## Metabolites in culture supernatants of sludge-derived bacterial consortia grown without antibiotic (positive-mode LC-MS)

Six bacterial strains isolated from activated sludge enriched on tetracycline and oxytetracycline were grown alone, in pairs or in threes. The strains include Comamonas, Providencia and Brevundimonas species. Washed cells were incubated for 4 h in a mineral salts minimal medium without antibiotic, and the cell-free supernatant was freeze-dried and profiled by untargeted reverse-phase LC-MS in positive ion mode. The list pools all the strain combinations, so it describes what these consortia release into, or leave in, a minimal medium over a short incubation.

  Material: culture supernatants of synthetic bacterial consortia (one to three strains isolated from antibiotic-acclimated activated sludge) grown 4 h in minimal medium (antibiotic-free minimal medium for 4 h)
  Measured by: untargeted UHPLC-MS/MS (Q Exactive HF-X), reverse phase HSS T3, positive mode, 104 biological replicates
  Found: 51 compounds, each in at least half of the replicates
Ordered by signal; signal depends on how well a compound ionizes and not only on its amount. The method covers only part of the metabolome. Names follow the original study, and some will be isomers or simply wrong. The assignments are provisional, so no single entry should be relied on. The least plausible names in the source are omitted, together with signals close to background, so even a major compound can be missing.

  Adenosine
  Cyclo(Leu-Pro)
  Trp-Ala
  Proline
  Thymine
  Ile-Pro
  Biotin
  Choline
  Cyclo(Gly-Pro)
  Lumichrome
  Leucine
  Val-Pro
  Methionine
  Pyroglutamic acid
  Uracil
  Phosphate
  Pyridoxal
  Isoleucine
  Tyrosine
  Glu-Val
  Nicotinamide
  4-Aminobenzoic acid
  Ser-Leu
  Nicotinic acid
  N-Acetylglutamic acid
  NAD+
  Guanine
  Putrescine
  N-Acetylputrescine
  Indole-3-carboxaldehyde
  S-Adenosylhomocysteine
  Ala-Pro
  Met-Pro
  Methionine sulfoxide
  CMP
  Thr-Leu
  Tryptophan
  Leu-Ala
  Asparagine
  Gly-Ile
  Phenylalanine
  3-Hydroxydecanoic acid
  Xanthine
  Ile-Ser
  Gly-Trp
  2-Aminobenzoic acid
  Gly-Tyr
  Val-Phe
  Val-Val
  Lysine
  His-Leu

Adenosine leads the list, followed by the cyclic dipeptide cyclo(Leu-Pro); also present are cyclo(Gly-Pro), several proline-containing dipeptides, free amino acids and nucleobases such as thymine and uracil. B vitamins and related cofactors also appear, including biotin, pyridoxal, nicotinamide, nicotinic acid and NAD+, as does lumichrome, a riboflavin breakdown product. Because the profile averages many different strain combinations, it does not represent any single strain.